Backfat lipids of finishing pigs (Sus scrofa) fed 30% corn DDGS versus a control diet

Finishing pigs were fed for 55 days either a control diet or one containing 30% corn dried distillers' grains with solubles (DDGS), and their backfat was then profiled by targeted lipidomics. DDGS is the residue of corn ethanol fermentation. It keeps most of the corn oil, which is rich in linoleic acid, and is known to make pork fat softer and more polyunsaturated.

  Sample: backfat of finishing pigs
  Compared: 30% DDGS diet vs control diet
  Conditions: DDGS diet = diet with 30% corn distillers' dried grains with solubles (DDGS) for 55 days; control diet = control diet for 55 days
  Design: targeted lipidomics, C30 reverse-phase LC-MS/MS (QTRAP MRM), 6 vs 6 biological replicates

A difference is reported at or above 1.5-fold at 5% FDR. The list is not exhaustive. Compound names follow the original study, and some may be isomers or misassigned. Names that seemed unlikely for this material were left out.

Of 265 compounds compared, 15 were higher and 11 lower in “DDGS diet” than in “control diet”.

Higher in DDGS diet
{"compound": "TG 18:2_18:2_18:3", "fold_change": "2.8×", "same_direction_in": "6/6"}
{"compound": "DG 18:2_18:2", "fold_change": "2.2×", "same_direction_in": "6/6"}
{"compound": "DG 18:2_18:3", "fold_change": "1.9×", "same_direction_in": "6/6"}
{"compound": "TG 18:1_18:2_18:2", "fold_change": "1.9×", "same_direction_in": "6/6"}
{"compound": "TG 16:1_16:1_18:2", "fold_change": "1.8×", "same_direction_in": "6/6"}
{"compound": "DG 18:0_18:2", "fold_change": "1.8×", "same_direction_in": "6/6"}
{"compound": "TG 14:0_18:2_18:2", "fold_change": "1.8×", "same_direction_in": "6/6"}
{"compound": "TG 18:1_18:2_18:3", "fold_change": "1.7×", "same_direction_in": "6/6"}
{"compound": "TG 15:0_18:1_18:2", "fold_change": "1.7×", "same_direction_in": "6/6"}
{"compound": "DG 16:0_18:2", "fold_change": "1.7×", "same_direction_in": "6/6"}
{"compound": "DG 18:1_18:2", "fold_change": "1.7×", "same_direction_in": "6/6"}
{"compound": "TG 16:0_18:2_18:3", "fold_change": "1.7×", "same_direction_in": "6/6"}
{"compound": "TG 18:1_18:2_20:2", "fold_change": "1.6×", "same_direction_in": "6/6"}
{"compound": "TG 16:1_18:2_18:2", "fold_change": "1.6×", "same_direction_in": "6/6"}
{"compound": "TG 15:0_16:0_18:2", "fold_change": "1.5×", "same_direction_in": "6/6"}

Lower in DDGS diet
{"compound": "CAR 2:0", "fold_change": "2.6×", "same_direction_in": "6/6"}
{"compound": "PC 15:0_16:0", "fold_change": "2.3×", "same_direction_in": "6/6"}
{"compound": "PE 18:1_20:4", "fold_change": "2.1×", "same_direction_in": "6/6"}
{"compound": "TG 17:0_18:1_18:1", "fold_change": "1.8×", "same_direction_in": "5/6"}
{"compound": "PC 18:1_18:1", "fold_change": "1.8×", "same_direction_in": "6/6"}
{"compound": "PC 18:1_20:1", "fold_change": "1.8×", "same_direction_in": "6/6"}
{"compound": "PE P-18:1_18:1", "fold_change": "1.8×", "same_direction_in": "6/6"}
{"compound": "PC 18:0_18:1", "fold_change": "1.7×", "same_direction_in": "6/6"}
{"compound": "Cholesterol", "fold_change": "1.6×", "same_direction_in": "6/6"}
{"compound": "PS 18:0_20:4", "fold_change": "1.6×", "same_direction_in": "6/6"}
{"compound": "PE O-18:1_18:1", "fold_change": "1.5×", "same_direction_in": "6/6"}

All of the lipids that rise carry linoleoyl (18:2) chains, and some also carry linolenoyl (18:3) chains; these include both triglycerides and diglycerides. This fits the linoleic-rich oil supplied by DDGS. Lipids that fall include several oleate-containing phosphatidylcholines and ether-linked phosphatidylethanolamines, together with cholesterol and acetylcarnitine.